# PC 16:0_17:0

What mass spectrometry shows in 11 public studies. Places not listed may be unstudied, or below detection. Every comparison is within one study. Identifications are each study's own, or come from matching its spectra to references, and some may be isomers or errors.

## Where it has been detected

- blood serum (Homo sapiens) — 2 studies
- blood serum (Bos taurus) — 1 study
- colorectal tumor (Homo sapiens) — 1 study
- breast cancer xenograft (Homo sapiens with Mus musculus) — 1 study
- breast cancer xenograft (Homo sapiens with Mus musculus with Gallus gallus) — 1 study
- skin wound (Mus musculus) — 1 study
- C2C12 cells (Mus musculus) — 1 study
- blood serum (Mus musculus) — 1 study
- liver (Mus musculus) — 1 study
- brain (Mus musculus) — 1 study
- backfat (Sus scrofa) — 1 study